== PE O-34:1 ==

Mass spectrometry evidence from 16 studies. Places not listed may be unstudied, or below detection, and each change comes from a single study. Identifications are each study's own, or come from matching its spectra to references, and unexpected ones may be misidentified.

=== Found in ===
* young adult (Caenorhabditis elegans) | 1 study
* CHO-K1 cells (Cricetulus griseus) | 1 study
* blood serum (Homo sapiens) | 1 study
* neuroblastoma PDX-derived organoid cells (Homo sapiens) | 1 study
* blood plasma (Homo sapiens) | 1 study
* esophageal squamous cell carcinoma cells (Homo sapiens) | 1 study
* brain organoids (Homo sapiens) | 1 study
* OVCAR-8 cells (Homo sapiens) | 1 study
* inguinal white adipose tissue (Mus musculus) | 1 study
* C2C12 cells (Mus musculus) | 1 study
* heart (Mus musculus) | 1 study
* brown adipose tissue (Mus musculus) | 1 study
* cerebral cortex (Mus musculus) | 1 study
* liver (Mus musculus) | 1 study
* skeletal muscle satellite cells (Ovis aries) | 1 study

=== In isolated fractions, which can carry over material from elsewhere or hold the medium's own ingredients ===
* BV-2 cells, culture medium (Mus musculus) | 1 study

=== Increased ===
* mouse C2C12 cells | Scd1 knockout vs wild type, both differentiated with 10 µM oleic acid | 1.9-fold (n=3)
* cultured skeletal muscle satellite cells isolated from longissimus dorsi of 1-day-old Hu sheep | insulin adipogenic induction vs uninduced | 2.2-fold (n=6)